NAE 18:2

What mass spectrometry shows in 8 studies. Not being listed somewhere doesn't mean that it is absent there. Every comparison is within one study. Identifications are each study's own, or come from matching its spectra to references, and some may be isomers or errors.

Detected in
- blood plasma (Homo sapiens)	2 studies
- hindgut (Cyprinus carpio)	1 study
- hindgut (Cyprinus carpio with Aeromonas hydrophila)	1 study
- 786-O xenograft tumor (Homo sapiens with Mus musculus)	1 study
- feces (Homo sapiens)	1 study
- stomach (Mus musculus)	1 study
- feces (Mus musculus)	1 study
- cecal contents (Rattus norvegicus)	1 study